## TG 20:0_34:1

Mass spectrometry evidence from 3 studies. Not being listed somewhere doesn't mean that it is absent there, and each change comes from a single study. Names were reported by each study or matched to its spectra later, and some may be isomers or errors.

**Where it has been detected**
blood serum (Homo sapiens) [1 study]
blood plasma (Homo sapiens) [1 study]
EO771 cells (Mus musculus) [1 study]

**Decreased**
palmitoleic acid (5 µM, 2 days) vs DMSO, in mouse EO771 breast cancer cells: 6× (n=3)